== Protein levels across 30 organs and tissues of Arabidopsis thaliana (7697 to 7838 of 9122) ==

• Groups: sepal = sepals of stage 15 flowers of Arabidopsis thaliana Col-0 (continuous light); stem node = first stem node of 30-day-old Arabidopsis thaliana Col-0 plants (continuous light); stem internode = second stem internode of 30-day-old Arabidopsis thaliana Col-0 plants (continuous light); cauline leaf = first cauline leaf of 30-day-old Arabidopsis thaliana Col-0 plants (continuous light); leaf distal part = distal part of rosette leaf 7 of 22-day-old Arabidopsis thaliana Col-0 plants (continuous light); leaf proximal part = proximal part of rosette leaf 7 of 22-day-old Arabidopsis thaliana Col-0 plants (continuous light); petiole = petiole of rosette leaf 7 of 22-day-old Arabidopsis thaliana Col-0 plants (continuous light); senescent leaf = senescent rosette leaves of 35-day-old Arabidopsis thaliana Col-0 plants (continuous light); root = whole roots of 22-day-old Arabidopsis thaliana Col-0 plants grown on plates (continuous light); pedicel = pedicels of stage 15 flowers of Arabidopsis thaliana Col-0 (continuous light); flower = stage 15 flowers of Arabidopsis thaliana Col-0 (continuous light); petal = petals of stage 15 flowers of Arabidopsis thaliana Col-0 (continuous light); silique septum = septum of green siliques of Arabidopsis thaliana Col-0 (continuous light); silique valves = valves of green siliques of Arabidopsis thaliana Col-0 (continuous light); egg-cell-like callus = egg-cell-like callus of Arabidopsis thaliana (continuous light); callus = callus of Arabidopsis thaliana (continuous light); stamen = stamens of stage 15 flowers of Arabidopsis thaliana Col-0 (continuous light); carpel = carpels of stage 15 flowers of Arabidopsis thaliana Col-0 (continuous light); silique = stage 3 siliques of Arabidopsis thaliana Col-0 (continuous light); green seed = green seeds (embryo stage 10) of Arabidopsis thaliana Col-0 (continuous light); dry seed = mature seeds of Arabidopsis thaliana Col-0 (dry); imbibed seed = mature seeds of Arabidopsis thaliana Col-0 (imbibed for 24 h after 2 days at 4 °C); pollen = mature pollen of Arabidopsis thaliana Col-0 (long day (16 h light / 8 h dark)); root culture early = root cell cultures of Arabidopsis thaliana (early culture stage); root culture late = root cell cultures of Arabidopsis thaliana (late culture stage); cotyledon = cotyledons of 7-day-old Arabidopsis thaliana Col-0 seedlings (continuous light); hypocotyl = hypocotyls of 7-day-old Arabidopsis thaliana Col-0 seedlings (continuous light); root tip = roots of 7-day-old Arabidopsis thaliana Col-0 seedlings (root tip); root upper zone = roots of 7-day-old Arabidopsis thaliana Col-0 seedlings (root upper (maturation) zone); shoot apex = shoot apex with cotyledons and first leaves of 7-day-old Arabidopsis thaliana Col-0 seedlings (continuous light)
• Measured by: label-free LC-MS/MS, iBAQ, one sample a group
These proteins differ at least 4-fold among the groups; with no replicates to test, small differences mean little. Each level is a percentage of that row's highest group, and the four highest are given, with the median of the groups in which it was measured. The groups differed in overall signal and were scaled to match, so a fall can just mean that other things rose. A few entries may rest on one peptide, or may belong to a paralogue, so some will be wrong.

• NPF6.3, Protein NRT1/ PTR FAMILY 6.3 | root (100), root upper zone (82), root tip (72), cotyledon (32), median of 30 (5)
• CALS11, Callose synthase 11 | pollen (100), stamen (24), petal (8), silique valves (8), median of 30 (6)
• At1g78180, Probable mitochondrial adenine nucleotide transporter BTL2 | imbibed seed (100), leaf proximal part (50), cauline leaf (49), silique valves (40), median of 30 (7)
• EML, Embryogenesis-like protein | pollen (100), silique septum (31), imbibed seed (31), senescent leaf (28), median of 30 (19)
• At1g15810, Small ribosomal subunit protein uS15c | dry seed (100), root tip (51), root culture early (51), root upper zone (40), median of 30 (12)
• RBL, Protein RBL | root culture early (100), root culture late (71), carpel (50), egg-cell-like callus (46), median of 30 (17)
• At2g20050/At2g20040, Protein phosphatase 2C and cyclic nucleotide-binding/kinase domain-containing protein | sepal (100), silique valves (96), petal (90), cauline leaf (89), median of 30 (30)
• At3g08680, Probable inactive receptor kinase At3g08680 | imbibed seed (100), dry seed (93), green seed (72), carpel (67), median of 30 (33)
• MLO5, MLO-like protein 5 | pollen (100), petiole (14), stamen (5), stem internode (5), median of 11 (1)
• At3g52760, Protein YIP | leaf proximal part (100), green seed (71), imbibed seed (69), cauline leaf (50), median of 30 (25)
• LTPG28, Non-specific lipid transfer protein GPI-anchored 28 | root tip (100), root upper zone (18), hypocotyl (7), root (3), median of 5 (7)
• CSU1, E3 ubiquitin-protein ligase CSU1 | root culture early (100), root culture late (88), carpel (80), egg-cell-like callus (79), median of 30 (37)
• MSI5, WD-40 repeat-containing protein MSI5 | egg-cell-like callus (100), carpel (81), silique (63), flower (59), median of 30 (18)
• At3g22220, HAT transposon superfamily | egg-cell-like callus (100), callus (95), silique septum (93), petal (81), median of 30 (39)
• SNAP33, SNAP25 homologous protein SNAP33 | stem internode (100), senescent leaf (87), leaf distal part (81), stem node (75), median of 30 (44)
• RABH1C, Ras-related protein RABH1c | dry seed (100), pollen (99), imbibed seed (76), senescent leaf (58), median of 27 (5)
• AP5M, AP-5 complex subunit mu | silique septum (100), stem internode (89), senescent leaf (82), leaf proximal part (82), median of 30 (46)
• KU80, ATP-dependent DNA helicase 2 subunit KU80 | egg-cell-like callus (100), callus (70), dry seed (59), root culture late (53), median of 30 (16)
• At5g41870, At5g41870 | silique septum (100), silique valves (92), green seed (89), senescent leaf (82), median of 30 (17)
• SFH3, Phosphatidylinositol/phosphatidylcholine transfer protein SFH3 | pollen (100), egg-cell-like callus (49), stamen (30), root culture late (20), median of 30 (10)
• IYO, Transcriptional elongation regulator MINIYO | root culture early (100), egg-cell-like callus (68), root upper zone (43), root culture late (40), median of 30 (22)
• At4g24810, Uncharacterized protein At4g24810 | cauline leaf (100), silique valves (80), sepal (57), leaf proximal part (53), median of 30 (13)
• UPF2, Regulator of nonsense transcripts UPF2 | stem internode (100), egg-cell-like callus (82), pedicel (78), root culture late (65), median of 30 (36)
• At1g29020, Calcium-binding EF-hand family protein | callus (100), root tip (44), root (25), root upper zone (17), median of 23 (<1)
• ALG3, Dol-P-Man:Man(5)GlcNAc(2)-PP-Dol alpha-1,3-mannosyltransferase | pollen (100), green seed (2), carpel (1), root culture early (1), median of 17 (<1)
• CYP86A1, Cytochrome P450 86A1 | root upper zone (100), root (65), dry seed (59), root tip (38), median of 28 (1)
• At3g10200, Probable methyltransferase PMT6 | green seed (100), imbibed seed (44), dry seed (23), pedicel (8), median of 29 (3)
• SBT2.4, Subtilisin-like protease SBT2.4 | imbibed seed (100), dry seed (82), green seed (42), root tip (18), median of 12 (<1)
• GSTU28, Glutathione S-transferase U28 | petiole (100), silique septum (77), root tip (74), root upper zone (26), median of 16 (1)
• At2g23940, Transmembrane protein | imbibed seed (100), pollen (94), root tip (86), dry seed (84), median of 30 (43)
• At1g48100, Polygalacturonase At1g48100 | petal (100), pedicel (65), silique septum (62), stamen (49), median of 28 (9)
• AT5G39600 | root tip (100), root culture early (91), root upper zone (87), root culture late (78), median of 30 (33)
• At2g28120, Uncharacterized protein | pollen (100), silique valves (25), stem node (15), stamen (13), median of 29 (<1)
• At3g51510, (thale cress) hypothetical protein | cauline leaf (100), cotyledon (82), silique valves (50), sepal (43), median of 24 (33)
• CHR24, Protein CHROMATIN REMODELING 24 | root culture early (100), egg-cell-like callus (29), carpel (19), pollen (18), median of 30 (3)
• At5g01700, Probable protein phosphatase 2C 65 | pollen (100), cotyledon (40), stamen (12), imbibed seed (3), median of 16 (<1)
• POB1, BTB/POZ domain-containing protein POB1 | egg-cell-like callus (100), root tip (43), root upper zone (28), silique (26), median of 30 (17)
• AMT2, Ammonium transporter 2 | root culture late (100), senescent leaf (71), silique valves (66), stem internode (54), median of 28 (19)
• VPS41, Vacuolar protein sorting-associated protein 41 homolog | pollen (100), stamen (97), stem internode (84), silique valves (78), median of 30 (52)
• GCS2, Alpha-glucosidase 2 | callus (100), root upper zone (36), root (23), root tip (16), median of 26 (1)
• BGAL12, Beta-galactosidase 12 | sepal (100), stamen (35), petal (25), silique valves (22), median of 28 (6)
• DES1, Bifunctional cystathionine gamma-lyase/cysteine synthase | cauline leaf (100), sepal (98), senescent leaf (24), leaf proximal part (17), median of 22 (1)
• At3g10840, Alpha/beta-Hydrolases superfamily protein | cotyledon (100), leaf proximal part (100), leaf distal part (77), cauline leaf (72), median of 30 (19)
• BIM2, Transcription factor BIM2 | green seed (100), dry seed (90), leaf proximal part (68), petal (60), median of 30 (38)
• LPP3, Putative lipid phosphate phosphatase 3, chloroplastic | silique valves (100), pedicel (92), callus (84), imbibed seed (82), median of 30 (37)
• At4g24160, 1-acylglycerol-3-phosphate O-acyltransferase | root tip (100), root upper zone (70), root (65), pollen (54), median of 30 (28)
• At4g32610, Copper ion binding protein | pollen (100), root culture early (69), imbibed seed (68), root upper zone (52), median of 29 (22)
• BOR1, Boron transporter 1 | silique septum (100), stem node (75), stem internode (46), flower (9), median of 26 (3)
• PLC1, Phosphoinositide phospholipase C 1 | cauline leaf (100), leaf proximal part (94), petiole (62), leaf distal part (58), median of 29 (5)
• At2g40230, (thale cress) hypothetical protein | pollen (100), imbibed seed (31), root tip (30), root culture early (30), median of 29 (11)
• At5g54095, Proteoglycan-like protein | pollen (100), stamen (15), carpel (8), flower (4), median of 15 (<1)
• RBOHJ, Putative respiratory burst oxidase homolog protein J | pollen (100), stamen (6), cauline leaf (1), flower (<1), median of 20 (<1)
• AT1G80620 | root culture early (100), callus (72), root tip (72), root culture late (67), median of 30 (20)
• RBL9, RHOMBOID-like protein 9, chloroplastic | cotyledon (100), shoot apex (44), cauline leaf (41), leaf distal part (37), median of 29 (6)
• At5g38360, Uncharacterized protein At5g38360 | cauline leaf (100), leaf proximal part (83), silique valves (71), leaf distal part (65), median of 30 (24)
• SULTR4;1, Sulfate transporter 4.1, chloroplastic | silique valves (100), silique septum (95), stem node (35), senescent leaf (32), median of 30 (13)
• CM2, Chorismate mutase 2 | root culture late (100), dry seed (72), petiole (56), root (50), median of 30 (30)
• SAG101, Senescence-associated carboxylesterase 101 | root culture late (100), callus (76), leaf distal part (30), silique septum (28), median of 29 (8)
• At2g01080, Expressed protein | pollen (100), green seed (17), pedicel (17), carpel (15), median of 26 (5)
• PRORP1, Proteinaceous RNase P 1, chloroplastic/mitochondrial | shoot apex (100), leaf distal part (67), cauline leaf (48), cotyledon (47), median of 29 (7)
• DXO1, NAD-capped RNA hydrolase DXO1 | root culture early (100), root culture late (93), egg-cell-like callus (78), callus (63), median of 30 (28)
• MEBL, Membrane protein of ER body-like protein | root tip (100), root upper zone (67), cotyledon (64), shoot apex (63), median of 30 (29)
• POLD2, DNA polymerase delta small subunit | root culture late (100), egg-cell-like callus (84), root culture early (62), callus (48), median of 30 (17)
• GDP1, G-patch domain-containing protein 1 | root culture early (100), root culture late (24), root tip (20), root upper zone (19), median of 25 (4)
• SERGT1, Peptidyl serine alpha-galactosyltransferase | root tip (100), green seed (64), imbibed seed (61), root upper zone (56), median of 30 (14)
• MIOX4, Inositol oxygenase 4 | pollen (100), stamen (28), leaf distal part (18), leaf proximal part (16), median of 27 (3)
• BET11, Bet1-like SNARE 1-1 | dry seed (100), stem node (30), leaf distal part (26), imbibed seed (25), median of 30 (13)
• CRRSP19, Putative cysteine-rich repeat secretory protein 19 | pollen (100), stamen (17), flower (4), petal (2), median of 8 (1)
• PCR12, Protein PLANT CADMIUM RESISTANCE 12 | pollen (100), stamen (23), petal (2), root tip (2), median of 9 (2)
• AT5G63040 | cauline leaf (100), dry seed (97), leaf proximal part (79), cotyledon (62), median of 30 (28)
• At3g21000, Gag-Pol-related retrotransposon family protein | pollen (100), root culture early (34), root culture late (6), stamen (5), median of 17 (<1)
• At1g23280, Protein MAK16 homolog | root culture late (100), root culture early (93), egg-cell-like callus (59), carpel (53), median of 29 (8)
• AT5G43400 | root tip (100), root (84), root upper zone (78), callus (53), median of 30 (16)
• SINE1, Protein SINE1 | callus (100), cotyledon (33), root culture early (28), stem internode (26), median of 28 (3)
• At5g40620, (thale cress) hypothetical protein | pollen (100), stamen (6), flower (2)
• At1g44920, T12C22.21 protein | cotyledon (100), cauline leaf (65), shoot apex (64), leaf distal part (59), median of 27 (14)
• IAR1, IAA-alanine resistance protein 1 | root (100), root tip (92), stem node (92), cauline leaf (84), median of 30 (46)
• NPF4.1, Protein NRT1/ PTR FAMILY 4.1 | green seed (100), imbibed seed (28), dry seed (27), silique septum (25), median of 14 (<1)
• At4g13450, Adenine nucleotide alpha hydrolases-like superfamily protein | pollen (100), stamen (18), flower (2)
• FBN5, Fibrillin-5, chloroplastic | cotyledon (100), cauline leaf (83), shoot apex (65), leaf proximal part (65), median of 29 (3)
• CYP71A27, Cytochrome P450 71A27 | pollen (100), senescent leaf (14), root tip (7), stamen (4), median of 14 (2)
• BEN1, Protein BRI1-5 ENHANCED 1 | callus (100), root tip (52), hypocotyl (17), root upper zone (17), median of 24 (5)
• At5g38960, Putative germin-like protein subfamily 1 member 12 | green seed (100), dry seed (54), imbibed seed (36), root tip (18), median of 9 (15)
• MUCI70, Probable hexosyltransferase MUCI70 | pollen (100), stamen (89), silique valves (85), petal (72), median of 30 (11)
• At4g39510, (thale cress) hypothetical protein | silique (100), pedicel (87), carpel (78), green seed (68), median of 30 (7)
• PHO1-H5, Phosphate transporter PHO1 homolog 5 | root culture early (100), pollen (47), carpel (22), root culture late (21), median of 30 (3)
• MTR4, DExH-box ATP-dependent RNA helicase DExH9 | root culture early (100), cotyledon (79), leaf distal part (59), egg-cell-like callus (52), median of 30 (19)
• At5g15980, Small ribosomal subunit protein mS81 (rPPR8) | root tip (100), root culture early (86), egg-cell-like callus (84), root culture late (82), median of 30 (19)
• XTH17, Probable xyloglucan endotransglucosylase/hydrolase protein 17 | root tip (100), root (68), root upper zone (59), petiole (15), median of 14 (2)
• PEP5, Elicitor peptide 5 | imbibed seed (100), dry seed (95), silique septum (20), silique (9), median of 22 (2)
• RBOHD, Respiratory burst oxidase homolog protein D | senescent leaf (100), petiole (74), stem node (72), egg-cell-like callus (57), median of 30 (26)
• EIN2, Ethylene-insensitive protein 2 | root upper zone (100), root (96), green seed (60), hypocotyl (45), median of 30 (23)
• JMJ27, Lysine-specific demethylase JMJ27 | egg-cell-like callus (100), root culture late (99), green seed (54), root culture early (31), median of 30 (7)
• AT5G47590 | carpel (100), senescent leaf (62), flower (50), silique (27), median of 28 (3)
• At1g64355, 1-acyl-sn-glycerol-3-phosphate acyltransferase | cauline leaf (100), cotyledon (84), shoot apex (73), silique valves (49), median of 19 (18)
• RABE1D, Ras-related protein RABE1d | cauline leaf (100), green seed (98), leaf distal part (94), sepal (92), median of 30 (53)
• At4g30500, Uncharacterized protein AT4g30500 | green seed (100), pollen (68), root tip (43), imbibed seed (33), median of 29 (12)
• GAD4, Glutamate decarboxylase 4 | carpel (100), senescent leaf (70), flower (39), silique (22), median of 28 (2)
• WRKY4, Probable WRKY transcription factor 4 | dry seed (100), imbibed seed (81), silique septum (59), callus (56), median of 29 (16)
• At4g12310, CYP706A5 | cotyledon (100), shoot apex (65), hypocotyl (60), senescent leaf (34), median of 16 (<1)
• POSF21, Probable transcription factor PosF21 | egg-cell-like callus (100), root tip (67), petal (64), root upper zone (56), median of 30 (35)
• CYP94D2 | imbibed seed (100), senescent leaf (81), dry seed (71), cauline leaf (70), median of 30 (18)
• At5g14710, (thale cress) hypothetical protein | root culture early (100), egg-cell-like callus (69), root culture late (58), callus (25), median of 30 (14)
• PLC9, Phosphoinositide phospholipase C 9 | dry seed (100), root (21), egg-cell-like callus (16), root tip (5), median of 17 (1)
• At5g25070, Neurofilament light protein | imbibed seed (100), pollen (91), green seed (66), dry seed (65), median of 30 (42)
• CCS1, Cytochrome c biogenesis protein CCS1, chloroplastic | cotyledon (100), leaf distal part (82), shoot apex (64), leaf proximal part (57), median of 28 (3)
• FH16, Formin-like protein 16 | carpel (100), pedicel (67), stamen (10), petiole (8), median of 27 (2)
• TPR2 | egg-cell-like callus (100), silique (98), pedicel (88), root culture early (87), median of 30 (33)
• NOP2B, 26S rRNA (cytosine-C(5))-methyltransferase NOP2B | root culture early (100), callus (88), root culture late (51), green seed (43), median of 29 (7)
• At1g08940, Phosphoglycerate mutase-like protein AT74H | callus (100), egg-cell-like callus (97), root culture late (77), stem node (74), median of 30 (14)
• THAS1, Thalianol synthase 1 | root tip (100), root upper zone (81), root (62), pollen (7), median of 30 (3)
• LYM3, LysM domain-containing GPI-anchored protein 3 | carpel (100), silique (94), stem internode (80), petal (79), median of 29 (44)
• RALFL26, Protein RALF-like 26 | pollen (100), stamen (14), flower (11), petal (6), median of 6 (6)
• DTX35, Protein DETOXIFICATION 35 | stamen (100), root upper zone (94), sepal (85), petal (71), median of 30 (23)
• EDA30, Protein EMBRYO SAC DEVELOPMENT ARREST 30 | pollen (100), stamen (41), silique valves (25), petal (21), median of 30 (11)
• At5g06900, CYP93D1 | pedicel (100), root (45), root tip (11), leaf proximal part (7), median of 18 (<1)
• AT1G61980 | root culture early (100), root culture late (96), egg-cell-like callus (80), callus (38), median of 30 (12)
• UGT71D1, UDP-glycosyltransferase 71D1 | root culture late (100), stem internode (84), stem node (62), root (56), median of 29 (26)
• RAF24, RAF-like serine/threonine-protein kinase 24 | stem node (100), cotyledon (99), petiole (97), cauline leaf (95), median of 30 (47)
• UGT72E2, UDP-glycosyltransferase 72E2 | root upper zone (100), root tip (53), root (46), green seed (8), median of 23 (2)
• At5g25340, SNRNP25 ubiquitin-like domain-containing protein | pollen (100), root upper zone (57), silique (26), senescent leaf (25), median of 18 (2)
• At5g12300, (thale cress) hypothetical protein | imbibed seed (100), green seed (24), dry seed (22), stem internode (7), median of 18 (1)
• EML3, Protein EMSY-LIKE 3 | imbibed seed (100), carpel (98), green seed (73), dry seed (71), median of 30 (31)
• ABCI17, ABC transporter I family member 17 | silique valves (100), pedicel (42), root tip (34), silique septum (34), median of 30 (12)
• CYP82F1 | root tip (100), root (84), root upper zone (52), dry seed (4), median of 27 (<1)
• TOPP9, Serine/threonine-protein phosphatase PP1 isozyme 9 | pollen (100), stamen (19), petal (14), egg-cell-like callus (12), median of 28 (5)
• At5g09890, non-specific serine/threonine protein kinase | root tip (100), root culture early (75), root upper zone (52), root (40), median of 30 (17)
• TPS1, Alpha,alpha-trehalose-phosphate synthase [UDP-forming] 1 | cotyledon (100), carpel (91), hypocotyl (86), flower (76), median of 30 (43)
• AT5G04480 | pollen (100), stamen (15), silique (11), egg-cell-like callus (11), median of 30 (7)
• At3g27220, Kelch repeat-containing protein At3g27220 | callus (100), root culture late (44), egg-cell-like callus (26), root culture early (22), median of 21 (<1)
• At5g59530, 1-aminocyclopropane-1-carboxylate oxidase homolog 11 | root (100), root upper zone (73), dry seed (29), imbibed seed (28), median of 22 (3)
• VPS39, Vacuolar sorting protein 39 | pollen (100), stem internode (83), stem node (75), leaf proximal part (67), median of 30 (40)
• At3g07180, GPI transamidase component PIG-S-like protein | green seed (100), pollen (98), root tip (78), root upper zone (72), median of 30 (56)
• At4g37820, Transmembrane protein | stem internode (100), silique (78), leaf distal part (65), leaf proximal part (60), median of 30 (29)
• GCS1, Mannosyl-oligosaccharide glucosidase GCS1 | pollen (100), imbibed seed (65), green seed (61), dry seed (59), median of 30 (27)
• At5g48610, Myb-like protein X | leaf distal part (100), imbibed seed (41), dry seed (15), root (11), median of 28 (<1)
• At3g56820, AT3g56820/T8M16_150 | silique septum (100), root culture late (89), pollen (88), silique valves (60), median of 30 (37)
• GA2, Ent-kaur-16-ene synthase, chloroplastic | imbibed seed (100), dry seed (96), green seed (63), carpel (20), median of 30 (7)
• At1g77700, Pathogenesis-related thaumatin superfamily protein | stem node (100), stem internode (96), silique septum (83), silique valves (50), median of 24 (21)
• At2g27000, CYP705A8 | root tip (100), root upper zone (85), root (73), sepal (47), median of 28 (9)
• At1g55560, (thale cress) hypothetical protein | pollen (100), stamen (23), carpel (13), dry seed (9), median of 21 (<1)
• At3g10210, (thale cress) hypothetical protein | pollen (100), cauline leaf (38), stamen (36), dry seed (31), median of 30 (12)